**Positive-mode lipids of biofilm-infected diabetic skin wounds in C57BL/6J mice given a urea-ointment vehicle**

Skin wound tissue was taken from diabetic C57BL/6J mice whose wounds were infected with drug-resistant bacterial biofilms and treated with a urea ointment as the vehicle control. Lipids were measured by targeted multiple-reaction-monitoring mass spectrometry in positive ion mode, which covers neutral lipids such as cholesterol and triglycerides, sphingolipids, plasmalogens and acylcarnitines.

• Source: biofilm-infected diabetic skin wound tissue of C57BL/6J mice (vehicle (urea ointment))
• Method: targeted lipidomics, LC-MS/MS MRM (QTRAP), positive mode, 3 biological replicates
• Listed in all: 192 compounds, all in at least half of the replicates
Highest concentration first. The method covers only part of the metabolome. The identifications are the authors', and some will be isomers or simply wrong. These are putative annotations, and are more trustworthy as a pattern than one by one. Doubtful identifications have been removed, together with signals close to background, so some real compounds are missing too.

molecule	found in
Cholesterol	3/3
TG 16:1_18:1_18:2	3/3
TG 16:0_16:1_18:1	3/3
TG 16:0_18:1_18:2	3/3
PE P-16:0_22:4	3/3
Cer 18:1;O2/24:0	3/3
TG 16:0_18:1_18:1	3/3
Cer 18:1;O2/16:0	3/3
TG 16:0_18:2_18:2	3/3
TG 18:1_18:1_18:2	3/3
Cer 18:1;O2/24:1	3/3
TG 18:1_18:2_18:2	3/3
TG 16:0_16:0_18:1	3/3
TG 18:1_18:1_18:1	3/3
TG 16:1_18:1_18:1	3/3
PE P-16:0_22:5	3/3
TG 16:0_16:1_18:2	3/3
Cer 18:1;O2/22:0	3/3
PE P-18:1_22:4	3/3
Cer 18:1;O2/18:0	3/3
HexCer 18:1;O2/24:1	3/3
TG 16:1_16:1_18:1	3/3
TG 16:0_16:1_16:1	3/3
TG 16:1_16:1_18:2	3/3
SM 18:1;O2/16:0	3/3
TG 16:1_18:2_18:2	3/3
TG 18:0_18:1_18:2	3/3
PE P-18:1_20:4	3/3
TG 16:0_18:0_18:1	3/3
TG 16:0_18:0_18:2	3/3
PE P-18:0_18:2	3/3
Cer 18:1;O2/23:0	3/3
MG 16:0	3/3
TG 14:0_16:0_18:2	3/3
PE P-18:1_22:5	3/3
TG 16:1_18:1_18:3	3/3
PE P-16:0_20:4	3/3
Cer 18:1;O2/20:0	3/3
TG 18:1_18:2_18:3	3/3
PE P-18:1_18:2	3/3
MG 18:0	3/3
TG 14:0_16:0_18:1	3/3
Coenzyme Q9	3/3
PE P-18:0_20:3	3/3
TG 16:0_18:2_20:4	3/3
PE P-16:0_20:3	3/3
TG 14:0_16:1_18:2	3/3
TG 16:0_18:2_18:3	3/3
TG 14:0_16:1_18:1	3/3
TG 16:0_16:0_16:0	3/3
TG 16:0_16:0_16:1	3/3
TG 16:0_18:0_20:4	3/3
HexCer 18:1;O2/16:0	3/3
PE P-16:0_22:6	3/3
TG 18:1_18:2_20:4	3/3
PC O-18:1_20:4	3/3
PE P-18:0_22:5	3/3
TG 14:0_16:0_16:1	3/3
SM 18:1;O2/18:0	3/3
TG 18:1_18:2_20:1	3/3
TG 18:0_18:1_18:1	3/3
TG 18:1_18:1_20:1	3/3
TG 16:0_18:1_20:1	3/3
TG 18:1_18:2_20:2	3/3
TG 18:0_18:2_20:4	3/3
PE P-18:0_16:0	3/3
TG 14:0_18:2_18:2	3/3
PE P-18:1_22:6	3/3
TG 18:2_18:2_18:3	3/3
SM 18:2;O2/24:1	3/3
PE P-18:0_22:6	3/3
TG 16:0_16:1_18:3	3/3
Cer 18:0;O2/24:0	3/3
TG 16:0_18:2_22:6	3/3
LPC 16:0	3/3
TG 17:0_18:1_18:2	3/3
SM 18:0;O2/16:0	3/3
TG 16:1_18:2_18:3	3/3
TG 16:0_16:0_18:0	3/3
LPE P-16:0	3/3
TG 16:0_18:1_22:6	3/3
TG 16:0_16:1_20:4	3/3
TG 12:0_16:0_18:2	3/3
TG 18:1_18:2_22:6	3/3
PC O-16:0_18:2	3/3
SM 18:1;O2/22:0	3/3
PE P-16:0_16:0	3/3
TG 14:0_16:0_16:0	3/3
LPC 18:0	3/3
TG 18:0_18:2_20:3	3/3
HexCer 18:1;O2/18:0	3/3
LPE 18:0	3/3
TG 18:0_18:2_22:6	3/3
TG 18:0_18:0_18:1	3/3
TG 18:1_18:2_22:5	3/3
PE P-16:0_18:1	3/3
TG 16:0_16:1_22:6	3/3
SM 18:1;O2/20:0	3/3
TG 12:0_16:0_18:1	3/3
CAR 16:0	3/3
SPB 18:1;O2	3/3
PC O-18:0_20:4	3/3
TG 16:0_18:0_18:0	3/3
SM 18:1;O2/15:0	3/3
SM 18:1;O2/23:0	3/3
TG 18:0_18:1_20:4	3/3
PC O-18:1_22:6	3/3
LPE 16:0	3/3
TG 18:0_18:1_20:1	3/3
LPC 18:1	3/3
Hex2Cer 18:1;O2/16:0	3/3
PC O-18:1_18:2	3/3
LPC 18:2	3/3
DG 18:1_18:2	3/3
Cer 18:0;O2/18:0	3/3
TG 17:0_18:1_18:1	3/3
LPE 18:1	3/3
SM 18:1;O2/17:0	3/3
TG 16:0_17:0_18:1	3/3
HexCer 18:1;O2/20:0	3/3
CAR 18:1	3/3
TG 18:2_18:2_22:6	3/3
PE P-16:0_18:2	3/3
SM 18:1;O2/16:1	3/3
LPE 22:6	3/3
LPE P-18:1	3/3
CAR 18:0	3/3
DG 16:0_18:2	3/3
LPE 20:4	3/3
CAR 2:0	3/3
TG 18:1_18:1_22:5	3/3
DG 18:1_18:1	3/3
LPE 22:4	3/3
SM 18:0;O2/18:0	3/3
SM 18:1;O2/18:1	3/3
Hex2Cer 18:1;O2/24:0	3/3
LPE 18:2	3/3
PC O-18:0_22:6	3/3
DG 16:0_18:1	3/3
DG 18:0_20:4	3/3
TG 18:0_18:1_22:6	3/3
LPE P-18:0	3/3
SM 18:1;O2/20:1	3/3
LPC O-16:0	3/3
LPC 22:6	3/3
TG 18:1_18:1_22:6	3/3
DG 16:1_18:2	3/3
SM 18:1;O2/22:1	3/3
SM 18:1;O2/14:0	3/3
SPB 18:0;O2	3/3
DG 16:0_18:0	3/3
DG 16:0_16:0	3/3
LPC O-18:1	3/3
Hex2Cer 18:1;O2/18:0	2/3
DG 18:0_18:2	3/3
TG 18:0_18:0_18:0	3/3
DG 16:1_18:1	3/3
LPE 22:5	3/3
PC O-16:0_16:1	3/3
LPC 17:0	3/3
CAR 14:0	3/3
DG 16:0_20:4	3/3
DG 16:0_16:1	3/3
DG 18:1_20:4	3/3
CAR 16:1	3/3
DG 16:0_22:6	3/3
CAR 18:2	3/3
LPC 20:1	3/3
LPC 20:3	3/3
Carnitine	3/3
LPC 20:2	3/3
LPC 22:4	3/3
LPC 16:1	3/3
LPE 16:1	3/3
DG 14:0_18:2	3/3
LPC 22:0	3/3
DG 18:1_22:6	3/3
LPC 22:5	3/3
LPC O-16:1	3/3
LPC 14:0	3/3
LPC 20:4	3/3
CAR 4:0	3/3
LPC 18:3	3/3
LPC 20:0	3/3
CAR 3:0	3/3
CAR 14:1	3/3
LPC O-18:0	3/3
LPC 20:5	3/3
CAR 12:0	3/3
CAR 6:0	3/3
CAR 10:0	3/3
CAR 8:0	3/3

Cholesterol leads the list, followed by triglycerides rich in palmitate, palmitoleate, oleate and linoleate and by long-chain ceramides such as Cer 18:1;O2/24:0 and 16:0, consistent with skin barrier lipids and subcutaneous fat. Ethanolamine plasmalogens with 22:4 and 20:4 chains are also prominent, and coenzyme Q9, the main ubiquinone of mice, is detected.